# Metabolites in healthy peanut (Arachis hypogaea) leaves, negative-ion LC-MS

Leaves were taken from healthy peanut plants and used as the control group in a study of how leaf spot disease changes the metabolism of neighbouring leaves. The leaves were frozen, homogenized and extracted with methanol/water. The extracts were profiled by untargeted reversed-phase LC-MS in negative ion mode. Features were annotated against public metabolite databases.

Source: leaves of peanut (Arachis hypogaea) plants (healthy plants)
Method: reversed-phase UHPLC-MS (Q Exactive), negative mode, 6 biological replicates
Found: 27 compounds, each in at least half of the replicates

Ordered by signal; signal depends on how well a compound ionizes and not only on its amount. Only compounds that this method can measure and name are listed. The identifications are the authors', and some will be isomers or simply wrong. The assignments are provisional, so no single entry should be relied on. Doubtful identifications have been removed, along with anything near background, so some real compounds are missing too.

1. 7-epi-12-Hydroxyjasmonic acid glucoside
2. 4-Hydroxycinnamic acid
3. DGDG 18:3_18:3
4. cis-Aconitic acid
5. 9,10,13-TriHOME
6. LPG 16:0
7. 12-OPDA
8. 9-HODE
9. Uridine
10. Gluconic acid
11. 2-Isopropylmalic acid
12. LPC 18:2
13. Phenylalanine
14. Astragalin
15. Pantothenic acid
16. 9,10-DiHOME
17. Allantoic acid
18. 2-Oxoadipic acid
19. LPE 18:2
20. LPC 16:0
21. Tyrosine
22. Formononetin
23. Shikimic acid
24. UMP
25. Glutathione disulfide
26. AMP
27. Guanine

Jasmonate-related compounds, including a hydroxyjasmonic acid glucoside and the precursor 12-OPDA, rank near the top alongside several oxidized linoleic acid products (TriHOME, HODE, DiHOME). The galactolipid DGDG 18:3_18:3, typical of chloroplast thylakoid membranes, is also prominent. Signal intensities depend strongly on how well each compound ionizes, so the order is only a rough guide to relative amounts between different compounds.